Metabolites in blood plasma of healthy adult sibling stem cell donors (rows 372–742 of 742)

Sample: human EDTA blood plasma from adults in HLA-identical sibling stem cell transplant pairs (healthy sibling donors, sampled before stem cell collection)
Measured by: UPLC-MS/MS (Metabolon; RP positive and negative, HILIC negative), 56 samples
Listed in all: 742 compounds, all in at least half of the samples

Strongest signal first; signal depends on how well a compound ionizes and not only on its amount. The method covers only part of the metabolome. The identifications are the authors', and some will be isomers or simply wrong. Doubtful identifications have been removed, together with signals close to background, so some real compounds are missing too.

372. AMP
373. Methionine sulfone
374. 3-Methylxanthine
375. LPI 18:0
376. DG 16:1_20:4
377. Dihydrouridine
378. Linoleoylcholine
379. N-Acetylaspartic acid
380. 2-Oxobutanoic acid
381. Formiminoglutamic acid
382. Hydroxyasparagine
383. Fumaric acid
384. DG 18:2_18:3
385. Indole-3-propionic acid
386. 2-Hydroxyphytanic acid
387. gamma-Glu-His
388. Glycodeoxycholic acid
389. N-Methylhydroxyproline
390. N1-Acetylspermidine
391. Succinylcarnitine
392. LPE P-16:0
393. 2-Aminoheptanoic acid
394. gamma-Glu-Ala
395. Pro-Gly
396. 1-Pyrroline-5-carboxylic acid
397. Guaiacol sulfate
398. LPC 24:0
399. Galactonic acid
400. Sphingosine
401. Cer 18:2;O2/18:0
402. Androstenediol (3beta,17beta) monosulfate
403. PI 16:0_18:1
404. CAR 20:4
405. N4-Acetylcytidine
406. 4-Guanidinobutanoic acid
407. Salicylic acid
408. 3-Methylglutarylcarnitine
409. MG 18:2
410. PI 18:0_18:1
411. 17-Methylstearic acid
412. Maleic acid
413. 7alpha-Hydroxy-3-oxo-4-cholestenoic acid
414. SM 38:3;O2
415. 5-Hydroxylysine
416. 3-Hydroxyisovaleric acid
417. Dihydrothymine
418. 1-Methylxanthine
419. 2,3-Dihydroxyisovaleric acid
420. epsilon-(gamma-Glutamyl)lysine
421. FA 12:2
422. 16alpha-Hydroxy-DHEA 3-sulfate
423. Imidazolepropionic acid
424. Cer 18:0;O2/18:0
425. Oleoylcholine
426. Orotic acid
427. N-Acetylglucosamine or N-Acetylgalactosamine
428. Tiglylcarnitine
429. Ectoine
430. Glycocholic acid
431. Hydrocinnamic acid
432. Campesterol
433. Cer 17:1;O2/16:0
434. DG 16:0_16:0
435. 2-Hydroxydecanoic acid
436. CAR 20:3
437. 1-Methylinosine
438. 3-Hydroxybutyrylcarnitine
439. N5-Acetylornithine
440. Dihydroorotic acid
441. 13-HODE or 9-HODE
442. PI 16:0_18:2
443. Arachidonoylcholine
444. gamma-Glutamyl-2-aminobutyric acid
445. CAR 6:0;DC
446. Stearoylcholine
447. Stearidonic acid
448. HexCer 18:1;O2/23:1 or HexCer 17:1;O2/24:1
449. LacCer 18:1;O2/22:0
450. Cholest-4-en-3-one
451. 3-Methoxytyrosine
452. 4-Pyridoxic acid
453. 3-Methylcatechol sulfate
454. Glucuronic acid
455. Phenylacetylcarnitine
456. Tartronic acid
457. CAR 20:1
458. CAR 18:3
459. MG 18:1
460. CAR 17:0
461. N-Formylmethionine
462. Benzoic acid
463. O-Sulfotyrosine
464. Caproic acid
465. Isovaleric acid
466. 3-Hydroxymyristic acid
467. N-Acetylcarnosine
468. 4-Ethylphenyl sulfate
469. gamma-Glu-Glu
470. 16-Hydroxyhexadecanoic acid
471. Phenyllactic acid
472. LPI 18:2
473. gamma-Glu-Phe
474. N-Acetylproline
475. 3-Hydroxystearic acid
476. Taurocholenate sulfate
477. DG 34:3
478. 3-Hydroxybutyrylglycine
479. LPI 18:1
480. 5alpha-Pregnane-3beta,20alpha-diol disulfate
481. 3-Hydroxyhippuric acid
482. Androstenediol monosulfate
483. Glycoursodeoxycholic acid
484. Sphinganine 1-phosphate
485. Serotonin
486. 3-Hydroxydecanoic acid
487. Homocitrulline
488. 1,7-Dimethyluric acid
489. Cortisol
490. 3-Hydroxy-2-ethylpropionic acid
491. beta-Sitosterol
492. Sphinganine
493. 4-Allylphenol sulfate
494. DG 18:2_22:6
495. Cer 18:2;O2/16:0
496. Perfluorooctanesulfonic acid
497. 3-Phosphoglyceric acid
498. N-Acetyl-1-methylhistidine
499. Isoursodeoxycholic acid
500. 3-Hydroxydodecanoic acid
501. CAR 18:0;DC
502. Erythritol
503. 9-Hydroxystearic acid
504. Picolinic acid
505. Glycochenodeoxycholic acid sulfate
506. CAR 18:1;DC
507. LPE P-18:1
508. 6-Hydroxyindole sulfate
509. CAR 20:2
510. 21-Hydroxypregnenolone disulfate
511. 1-Methyluric acid
512. S-Allylcysteine
513. Caffeic acid sulfate
514. 3-Methoxycatechol sulfate
515. N-Acetylglutamic acid
516. Cholic acid
517. Guanidoacetic acid
518. 5-Methyluridine
519. 2-Hydroxy-3-methylpentanoic acid
520. Quinolinic acid
521. N-Acetylhistidine
522. Hypotaurine
523. 2-Aminophenol sulfate
524. 5-Acetylamino-6-formylamino-3-methyluracil
525. Arabinose
526. Thymol sulfate
527. Alliin
528. 3beta-Hydroxy-5-cholestenoic acid
529. Cystathionine
530. Indoleacetylcarnitine
531. 2-Hydroxyglutaric acid
532. FA 22:2
533. Glycerol 3-phosphate
534. Citramalic acid
535. 2-Hydroxyisocaproic acid
536. CAR 24:1
537. Adenine
538. Glycodeoxycholic acid sulfate
539. Pimeloylcarnitine or 3-Methyladipoylcarnitine
540. Pregnenolone sulfate
541. Galactosylhydroxylysine
542. Hexadecanedioic acid
543. FA 22:3
544. Taurochenodeoxycholic acid
545. Taurolithocholic acid 3-sulfate
546. 3-Hydroxyoctanoic acid
547. Tetradecanedioic acid
548. 2-Aminooctanoic acid
549. Phenylpyruvic acid
550. CAR 20:0
551. 3-Hydroxyhexanoic acid
552. 3-Methylglutaconic acid
553. 3-Methylcytidine
554. Cer 35:1;O2
555. gamma-Glu-Trp
556. Octadecanedioic acid
557. 4-Hydroxyhippuric acid
558. S-Methylmethionine
559. 2-Hydroxynervonic acid
560. Carboxyethyl-GABA
561. LPI 16:0
562. Orotidine
563. DG 30:1
564. CAR 8:0;DC
565. Methylsuccinic acid
566. Cinnamoylglycine
567. Eicosanedioic acid
568. N-Acetylalliin
569. Dodecanedioic acid
570. Glutaric acid
571. Succinimide
572. 3-(3-Hydroxyphenyl)propanoic acid
573. S-Methylcysteine
574. Glycochenodeoxycholic acid glucuronide
575. Androsterone glucuronide
576. Octadecadienedioic acid
577. Ursodeoxycholic acid
578. N-Acetylmethionine
579. Kynurenic acid
580. Docosahexaenoylcholine
581. N-Acetyl-3-methylhistidine
582. N-Acetyltaurine
583. 2-Hydroxyoctanoic acid
584. Cysteinesulfinic acid
585. N-Acetyl-beta-alanine
586. Heptanoic acid
587. 5-Bromotryptophan
588. Ribitol
589. 1-Methylhistidine
590. N-Methylalanine
591. 6-Oxopiperidine-2-carboxylic acid
592. Adipic acid
593. Imidazoleacetic acid
594. CAR 22:0
595. Methyl glucopyranoside
596. Xylose
597. N-Acetylglucosaminylasparagine
598. CAR 22:4
599. CAR 22:5
600. Methyl 4-hydroxybenzoate sulfate
601. PE 18:1_22:6
602. Cortisone
603. 2-Furoylglycine
604. N6-Acetyllysine
605. Gentisic acid
606. Perfluorooctanoic acid
607. Dihomo-linolenoylcholine
608. PE 18:2_18:2
609. N-Acetyl-2-aminooctanoic acid
610. beta-Guanidinopropionic acid
611. p-Cresol glucuronide
612. MG 14:0
613. Pristanic acid
614. N-Palmitoyl serine
615. Piperine metabolite C16H19NO3 sulfate
616. Methyl indole-3-acetate
617. LPC 26:0
618. CAR 22:6
619. FA 16:1;DC
620. N-Acetylglutamine
621. Thyroxine
622. CAR 3:0;DC
623. Hydantoin-5-propionic acid
624. Propionylglycine
625. C-Glycosyltryptophan
626. 5alpha-Pregnan-3beta,20alpha-diol sulfate
627. Glutamic acid 5-methyl ester
628. Etiocholanolone glucuronide
629. Taurodeoxycholic acid
630. Cer 32:1;O2
631. Azelaic acid
632. 7-Methyluric acid
633. N6-Methyladenosine
634. 4-Vinylguaiacol sulfate
635. N-Acetylvaline
636. N-Palmitoylglycine
637. 5alpha-Androstane-3beta,17alpha-diol disulfate
638. Sucrose
639. 5alpha-Androstan-3alpha,17beta-diol monosulfate
640. Salicyluric acid
641. N-Acetylaspartylglutamic acid
642. Dopamine 3-O-sulfate
643. gamma-CEHC
644. Isobutyrylglycine
645. 2-Hydroxyeicosanoic acid
646. 2-Isopropylmalic acid
647. Docosanedioic acid
648. LPG 18:1
649. Oxindole
650. N-Acetylphenylalanine
651. Vanillylmandelic acid
652. N-Acetylcadaverine
653. Sphingadienine
654. 1,3,7-Trimethyluric acid
655. gamma-Glu-Tyr
656. beta-Citrylglutamic acid
657. DG 14:0_16:0
658. o-Cresol sulfate
659. Androstenediol (3alpha,17alpha) monosulfate
660. N-Oleoyl serine
661. Isovalerylglycine
662. Spermidine
663. N-Acetylleucine
664. LPA 18:2
665. SPB 16:1;O2
666. 1,3-Dimethyluric acid
667. PE 16:0_16:0
668. Pregnanediol 3-O-glucuronide
669. Sebacic acid
670. Val-Leu
671. N-Acetyltryptophan
672. Ferulic acid 4-sulfate
673. Trp-Leu
674. Taurocholic acid
675. FA 12:1;DC
676. Benzoylcarnitine
677. N-Formylphenylalanine
678. 5alpha-Pregnan-3beta,20beta-diol monosulfate
679. PE 16:0_18:0
680. Hyocholic acid
681. 5alpha-Androstane-3beta,17beta-diol monosulfate
682. Androsteroid monosulfate C19H28O6S
683. Hexanoylglutamine
684. Anandamide
685. N-Formylanthranilic acid
686. Glycerophosphoglycerol
687. N-Acetylisoleucine
688. N6-Carbamoylthreonyladenosine
689. 4-Hydroxyphenylpyruvic acid
690. LPG 16:0
691. N-Oleoyl taurine
692. N-Acetyltyrosine
693. Hydroquinone sulfate
694. Acisoga
695. Methylguanidine
696. N-Acetylcitrulline
697. 3,7-Dimethyluric acid
698. Lanthionine
699. 12,13-DiHOME
700. 4-Methoxyphenol sulfate
701. 9,10-DiHOME
702. 5-Hydroxyhexanoic acid
703. Umbelliferone sulfate
704. 5alpha-Androstane-3alpha,17beta-diol disulfate
705. Carnosine
706. 3-Acetylphenol sulfate
707. Glycohyocholic acid
708. 4-Methylguaiacol sulfate
709. Linoleoyl ethanolamide
710. Inosine
711. Ethyl glucuronide
712. LPG 18:2
713. Cytosine
714. N-Stearoylserine
715. 1,2,3-Benzenetriol sulfate
716. Eicosapentaenoylcholine
717. Glycomuricholic acid
718. Eugenol sulfate
719. N2,N5-Diacetylornithine
720. 3-Hydroxysebacic acid
721. Vanillactic acid
722. 5alpha-Pregnane-diol disulfate
723. Homovanillic acid
724. Deoxyuridine
725. Phenylacetic acid
726. Glycerophosphoinositol
727. 3-(3-Hydroxyphenyl)propionic acid sulfate
728. 2'-O-Methyluridine
729. Tyramine O-sulfate
730. 4-Acetylphenol sulfate
731. S-Adenosylhomocysteine
732. Ile-Gly
733. Hexanoylglycine
734. 5alpha-Androstan-3alpha,17alpha-diol monosulfate
735. LPG 18:0
736. Indole-3-carboxylic acid
737. Phenylacetylglutamic acid
738. Indoleacetyl glutamine
739. 17alpha-Hydroxypregnenolone 3-sulfate
740. 4-Hydroxyphenylacetylglutamine
741. N-Acetylkynurenine
742. FAD